Dissolved small organic compounds in under-ice seawater from Stefansson Sound, Alaska (positive ion mode)

Seawater was collected from 1 m beneath the sea ice in Stefansson Sound, Alaska, in late March and early April 2023, and passed through a 0.2 µm filter, leaving only dissolved material. Polar metabolites were derivatized with benzoyl chloride, concentrated by solid-phase extraction and quantified against authentic standards by liquid chromatography–tandem mass spectrometry. This list comes from the positive-ion measurements.

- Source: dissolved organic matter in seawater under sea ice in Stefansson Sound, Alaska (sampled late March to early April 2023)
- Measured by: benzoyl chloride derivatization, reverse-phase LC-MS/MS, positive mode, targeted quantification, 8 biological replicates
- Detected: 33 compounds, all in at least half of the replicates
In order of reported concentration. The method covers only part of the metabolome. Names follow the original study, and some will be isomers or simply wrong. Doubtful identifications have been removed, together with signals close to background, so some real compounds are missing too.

Serine; Ornithine: detected in 7 of 8; Tyrosine; Aspartic acid: detected in 7 of 8; Glutamic acid: detected in 6 of 8; 4-Aminobenzoic acid: detected in 6 of 8; Pyridoxine; myo-Inositol; Ectoine; Cytidine; Cytosine: detected in 7 of 8; 5'-Deoxyadenosine; Phenylalanine; Spermidine; Muramic acid; 4-Amino-5-hydroxymethyl-2-methylpyrimidine: detected in 6 of 8; Citrulline; Homoserine betaine: detected in 6 of 8; Methionine: detected in 5 of 8; Carnitine: detected in 7 of 8.
N-Acetylmuramic acid; Glucosamine; Chitobiose: detected in 4 of 8; Guanosine; Tryptamine: detected in 7 of 8; Deoxycytidine; Adenosine; 2-Aminoethylphosphonic acid; Cystine; Argininosuccinic acid; Histidinol; 3'-AMP: detected in 5 of 8; meso-2,6-Diaminopimelic acid: detected in 4 of 8.

Serine is the most concentrated target, followed by ornithine, tyrosine, aspartic acid and glutamic acid. Bacterial cell-wall building blocks such as muramic acid, N-acetylmuramic acid and meso-2,6-diaminopimelic acid are quantified, alongside osmolytes like ectoine and homoserine betaine. The panel is predefined, so these levels rank only the measured compounds against one another.